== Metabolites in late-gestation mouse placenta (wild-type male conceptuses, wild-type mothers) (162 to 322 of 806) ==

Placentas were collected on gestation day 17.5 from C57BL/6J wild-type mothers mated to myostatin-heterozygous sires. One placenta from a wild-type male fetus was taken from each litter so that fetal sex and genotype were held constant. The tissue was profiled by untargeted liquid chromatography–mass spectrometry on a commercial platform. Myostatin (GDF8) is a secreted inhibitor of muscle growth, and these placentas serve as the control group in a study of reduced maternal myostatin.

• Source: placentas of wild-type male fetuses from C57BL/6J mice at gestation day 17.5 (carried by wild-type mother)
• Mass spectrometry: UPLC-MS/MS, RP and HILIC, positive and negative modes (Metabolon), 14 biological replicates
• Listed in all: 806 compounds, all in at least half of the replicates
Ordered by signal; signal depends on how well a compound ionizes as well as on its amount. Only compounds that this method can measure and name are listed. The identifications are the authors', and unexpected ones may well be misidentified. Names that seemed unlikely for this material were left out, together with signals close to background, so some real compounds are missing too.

• N-Acetylserine
• Gluconic acid
• 2,4-Dihydroxybutanoic acid
• DG 16:0_22:6 (tentative)
• Mead acid
• N6-Methyllysine
• PC 14:0_16:0
• SM 18:1;O2/18:0
• CAR 6:0
• Kynurenine
• PE 16:0_20:4 (tentative)
• Stearoyl ethanolamide
• PE 18:0_18:1
• CAR 20:3 (tentative)
• Arachidic acid
• PI 18:0_20:4
• LPC 16:0 (tentative)
• Pentadecanoic acid
• SM 18:1;O2/22:1 or SM 18:2;O2/22:0 or SM 16:1;O2/24:1 (tentative)
• N-Acetylneuraminic acid
• PC P-16:0/18:1 (tentative)
• Succinic acid
• Fumaric acid
• Methyl phosphate
• beta-Citrylglutamic acid
• Allantoin
• Pantothenic acid
• Isocitric acid
• DG 16:0_20:4 (tentative)
• Uridine
• CAR 18:1;OH
• Uric acid
• Cystine
• 4-Pyridoxic acid
• Histidine
• Orotic acid
• LPE 20:4 (tentative)
• Heme
• 3-Phosphoglyceric acid
• DG 18:1_20:4 (tentative)
• Nervonic acid (tentative) | found in 8 of 14
• gamma-Glu-Gln
• SM 33:1;O2 (tentative)
• 3-Ureidopropionic acid
• N6,N6-Dimethyllysine
• N,N-Dimethyl-Pro-Pro
• PE 16:0_18:1
• Lyxonic acid
• 2-Hydroxypalmitic acid
• FA 22:1
• SM 35:1;O2
• PE 18:1_20:4 (tentative)
• LPE P-16:0 (tentative)
• Imidazoleacetic acid
• CMP
• PE 18:1_22:6 (tentative)
• gamma-Carboxyglutamic acid
• Cer 18:0;O2/16:0
• FA 22:2
• 5-Aminopentanoic acid
• CAR 10:0;OH
• Galactonic acid
• CAR 22:5 (tentative)
• Sulfate (tentative)
• CAR 8:0;OH
• Cysteine-glutathione disulfide
• Guanosine
• Pro-Hyp
• SM 38:1;O2 (tentative)
• CAR 20:2 (tentative)
• gamma-Glu-Gly
• gamma-Glu-Glu
• LPC P-16:0 (tentative)
• epsilon-(gamma-Glutamyl)lysine
• Fructoselysine
• N-Acetylmethionine
• PC 14:0_20:4 (tentative)
• Oxalic acid
• CAR 8:0
• Palmitoylethanolamide
• 2-Phosphoglyceric acid
• 5'-Methylthioadenosine
• CAR 20:0 (tentative)
• Glucose 6-phosphate
• DG 18:2_22:6 (tentative)
• Prostaglandin E2
• DG 18:2_20:4 (tentative)
• FA 22:3
• MG 22:6
• Sedoheptulose
• FA 24:6
• 12-HEPE
• Glycerophosphoethanolamine
• CAR 17:0 (tentative)
• Fructose 6-phosphate
• Hippuric acid
• LPE 16:0
• CAR 10:0
• PG 16:0_18:1
• CAR 18:3 (tentative)
• Pro-Gly
• Pyridoxal
• LPE P-18:0 (tentative)
• PC P-16:0/18:2 (tentative)
• Maltotetraose
• PC P-16:0/16:1 (tentative)
• Cytidine
• LPS 18:0 (tentative)
• LPE 18:1
• Galactosylhydroxylysine
• N1-Acetylspermidine
• PE P-16:0/18:1 (tentative) | found in 10 of 14
• PE 16:0_18:2
• CAR 20:1 (tentative)
• LPC 16:1 (tentative)
• Fructose
• Cer 17:1;O2/16:0 (tentative)
• Glycerol
• PS 16:0_18:1
• FA 14:1
• 3-Hydroxybutyric acid
• Taurocholic acid
• CAR 15:0 (tentative)
• Methyl glucopyranoside
• SM 18:2;O2/24:2 (tentative)
• DG 18:0_18:2 (tentative) | found in 8 of 14
• SM 41:2;O2 (tentative)
• DG 18:1_18:2
• DG 18:2_18:2 (tentative)
• 12-HHTrE
• Caprylic acid
• Phenol sulfate
• Arabonic acid or Xylonic acid
• Cer 18:2;O2/22:0 (tentative) | found in 8 of 14
• N,N,N-Trimethyl-alanylproline betaine
• FA 17:1
• Putrescine
• LPC 24:0
• CAR 12:1
• Aconitic acid
• SM 18:1;O2/23:0 (tentative)
• Trimethylamine N-oxide
• 13-HODE or 9-HODE
• Mannose
• SM 18:1;O2/14:0 or SM 16:1;O2/16:0 (tentative)
• Glucosamine 6-phosphate
• Equol sulfate
• gamma-Glu-Thr
• Indolelactic acid
• Cer 18:0;O3/16:0
• MG 20:3
• Behenic acid (tentative) | found in 8 of 14
• Thiamine
• PI 18:0_18:2
• Indoxyl sulfate
• PI 18:1_20:4 (tentative)
• N-Acetylputrescine
• N-Acetylalanine
• MG 16:1 (tentative)
• LPS 18:1
• LPE 18:2 (tentative)